Title: PA 36:4

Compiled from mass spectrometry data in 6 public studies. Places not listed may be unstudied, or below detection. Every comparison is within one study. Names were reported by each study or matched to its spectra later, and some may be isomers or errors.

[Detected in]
  gastrocnemius muscle (Mus musculus); 1 study
  heart (Mus musculus); 1 study
  inner ear (Mus musculus); 1 study
  brown adipose tissue (Mus musculus); 1 study
  cerebral cortex (Mus musculus); 1 study
  liver (Mus musculus); 1 study